WE 32:0

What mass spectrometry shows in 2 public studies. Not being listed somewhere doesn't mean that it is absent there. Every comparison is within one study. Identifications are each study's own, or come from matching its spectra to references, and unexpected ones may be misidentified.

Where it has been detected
* cultured cells (Euglena gracilis)	1 study
* hot spring microbial mat (microbial community)	1 study

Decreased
* 24 h hypoxia vs aerated, wild-type Z strain after 2 days of culture [cells of Euglena gracilis]: 2.3× (n=3)
* 24 h hypoxia vs aerated, bleached SM-ZK strain after 2 days of culture [cells of Euglena gracilis]: 2.8× (n=3)